Hex2Cer 18:1;O2/24:0

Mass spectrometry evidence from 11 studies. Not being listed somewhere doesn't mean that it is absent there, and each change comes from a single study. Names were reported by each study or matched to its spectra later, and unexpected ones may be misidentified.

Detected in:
  HEC-1-B cells (Homo sapiens); 1 study
  breast milk (Homo sapiens); 1 study
  N/TERT-1 cells (Homo sapiens); 1 study
  blood serum (Homo sapiens); 1 study
  AGS cells (Homo sapiens); 1 study
  AGS cells (Homo sapiens with Human gammaherpesvirus 4); 1 study
  PANC-1 cells (Homo sapiens); 1 study
  SW1990 cells (Homo sapiens); 1 study
  cancer-associated adipocytes (Mus musculus); 1 study
  skin wound (Mus musculus); 1 study
  C2C12 cells (Mus musculus); 1 study
  liver (Mus musculus); 1 study
  bone marrow-derived megakaryocytes (Mus musculus); 1 study

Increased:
  C6-ceramide vs DMSO, EBV-infected cells, in human AGS gastric carcinoma cells: 1.8x (n=3)
  day 3 vs day 1 of megakaryocyte differentiation, in megakaryocytes differentiated in culture with thrombopoietin from bone marrow cells of adult C57BL/6J mice: 2.2x (n=3)
  JTC801 (3.5 µM, 12 h) vs untreated, in human SW1990 pancreatic cancer cells: 1.6x (n=6)